## Glycocholic acid glucuronide

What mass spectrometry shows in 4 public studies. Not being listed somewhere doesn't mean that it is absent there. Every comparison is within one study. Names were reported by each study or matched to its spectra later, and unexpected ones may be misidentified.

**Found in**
* urine (Homo sapiens) — 2 studies
* blood plasma (Homo sapiens) — 1 study
* blood serum (Homo sapiens) — 1 study